== Metabolites detected in human nasal swabs by negative-mode HILIC LC-MS ==

Nasal swabs were collected from adults with naturally acquired, laboratory-confirmed respiratory viral infections (rhinovirus, SARS-CoV-2, influenza, RSV or seasonal coronaviruses) and from uninfected controls. The swabs were placed in liquid Amies transport medium, and the fluid was extracted and profiled by untargeted hydrophilic interaction liquid chromatography–mass spectrometry in negative ion mode. The nasal surface fluid sampled this way carries host secretions, shed cells and resident microbes together.

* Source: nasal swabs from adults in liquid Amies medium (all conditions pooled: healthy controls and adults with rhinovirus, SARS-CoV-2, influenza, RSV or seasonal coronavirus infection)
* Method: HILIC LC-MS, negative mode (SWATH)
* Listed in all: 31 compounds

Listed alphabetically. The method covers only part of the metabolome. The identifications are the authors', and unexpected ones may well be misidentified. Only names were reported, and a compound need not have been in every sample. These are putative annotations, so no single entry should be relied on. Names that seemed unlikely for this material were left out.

* 3-Hydroxypyridine sulfate
* Alanine
* Ascorbic acid
* Asparagine
* Dihydroxyacetone phosphate
* Glutamine
* Glycine
* Histidine
* Hypoxanthine
* Inosine
* Isoleucine
* LPC 18:1
* Maltol sulfate
* Maltose
* Methionine
* Nocardamine
* Oleic acid
* Ornithine
* Phenol sulfate
* Phenylalanine
* Pyroglutamic acid
* Serine
* Taurine
* Threonine
* Trehalose
* Tyrosine
* Uracil
* Uric acid
* Urocanic acid
* Valine
* Xanthine

Annotated compounds include many free amino acids, the purine breakdown series hypoxanthine, xanthine and uric acid, and antioxidants such as ascorbic acid and uric acid that are typical of airway lining fluid. A few names, such as trehalose and the hydroxamate siderophore nocardamine, are more likely to come from resident microbes than from host cells. Sulfate conjugates such as phenol sulfate and 3-hydroxypyridine sulfate probably reflect compounds of dietary, gut-microbial or environmental origin that were conjugated elsewhere in the body and reached the mucosa.